## Metabolites detected in mouse liver by positive-mode reverse-phase LC-MS

Male C57BL/6J mice were fed standard chow or a 60%-fat diet for several weeks. Some of the high-fat-fed mice also did eight weeks of combined aerobic (treadmill) and resistance (weighted ladder climbing) exercise. After a day's fast, their livers were extracted and analysed by untargeted reverse-phase liquid chromatography–mass spectrometry in positive ion mode, and this list pools the compounds named across all groups.

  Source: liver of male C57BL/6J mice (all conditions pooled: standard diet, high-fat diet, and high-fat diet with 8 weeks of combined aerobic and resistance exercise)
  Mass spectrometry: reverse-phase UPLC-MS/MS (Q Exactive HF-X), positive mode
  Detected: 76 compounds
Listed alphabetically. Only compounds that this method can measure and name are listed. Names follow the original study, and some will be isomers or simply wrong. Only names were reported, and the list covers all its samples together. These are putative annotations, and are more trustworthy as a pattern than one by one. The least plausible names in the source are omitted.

  2-Aminoadipic acid
  4-Pyridoxic acid
  5'-Methylthioadenosine
  6-Phosphogluconic acid
  Ala-Phe
  Alanine
  AMP
  Asparagine
  Aspartic acid
  beta-Muricholic acid
  Biopterin
  CAR 10:0
  CAR 16:0
  CAR 18:0
  CAR 18:1
  CAR 3:0
  CAR 5:0
  Carnitine
  Cholesterol
  Citrulline
  Creatine
  Cytidine
  Dimethylarginine
  Dimethylglycine
  Glu-Val
  Glutamine
  Glutathione disulfide
  Glycerophosphocholine
  Glycine
  Guanosine
  Histidine
  Isoleucine
  Kynurenine
  Leu-Ala
  Leu-Gly
  Leu-Ile
  Leu-Val
  LPC 22:5
  LPE 16:1
  LPE 18:1
  LPE 18:2
  Methionine sulfoxide
  MG 16:0
  MG 18:2
  N6,N6,N6-Trimethyllysine
  Nicotinamide
  Nicotinic acid
  Pantothenic acid
  PC 16:0_18:1
  PC 16:0_18:2
  PC 18:0_18:2
  PC 18:0_20:4
  PC 18:0_22:6
  PC 18:2_18:2
  PE 16:0_18:1
  PE P-18:0/20:4
  Phe-Pro
  Phe-Val
  Phosphoethanolamine
  Pipecolic acid
  Proline
  Pyroglutamic acid
  S-Adenosylhomocysteine
  SDMA
  Serine
  SM 18:1;O2/16:0
  SM 18:1;O2/22:0
  SM 18:1;O2/24:1
  Spermidine
  Sphinganine
  Taurine
  Thiamine
  Tryptophan
  Tyrosine
  Uridine
  Xanthine

Free carnitine and acylcarnitines from short to long chain lengths point to mitochondrial fatty acid oxidation. The methionine-cycle metabolites 5'-methylthioadenosine and S-adenosylhomocysteine also appear, alongside phosphatidylcholines, phosphatidylethanolamines and sphingomyelins. Beta-muricholic acid is a bile acid made mainly in rodents.